# Gly-Asn

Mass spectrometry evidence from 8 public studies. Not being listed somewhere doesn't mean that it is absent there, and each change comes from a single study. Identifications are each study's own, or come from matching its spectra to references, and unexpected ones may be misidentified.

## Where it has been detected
liver (Mus musculus); 2 studies
intestinal contents (Acrossocheilus fasciatus); 1 study
saliva (Homo sapiens); 1 study
feces (Mus musculus with Saccharomyces boulardii); 1 study
gut contents (Mus musculus); 1 study
intestinal contents (Mus musculus); 1 study
intestinal contents (Mus musculus with Escherichia coli); 1 study
colon (Rattus norvegicus); 1 study

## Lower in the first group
high-fat high-sucrose diet vs low-fat low-sucrose diet [liver of C57BL/6 mice]: 1.7× (n=8)